## N-trans-Feruloyloctopamine

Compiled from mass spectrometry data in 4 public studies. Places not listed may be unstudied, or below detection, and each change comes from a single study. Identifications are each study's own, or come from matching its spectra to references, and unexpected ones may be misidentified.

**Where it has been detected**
* fruit (Piper sarmentosum) | 1 study
* root (Piper sarmentosum) | 1 study
* stem (Piper sarmentosum) | 1 study
* leaf (Solanum lycopersicum) | 1 study
* root tip (Solanum lycopersicum) | 1 study
* fruit (Solanum lycopersicum) | 1 study

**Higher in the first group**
* leaves of potato (Solanum tuberosum) plantlets | P. infestans 96 hpi vs before inoculation, susceptible cultivar Favorita | 16× (n=6)
* leaves of potato (Solanum tuberosum) plantlets | P. infestans 96 hpi vs before inoculation, resistant cultivar Ziyun No.1 | 14× (n=6)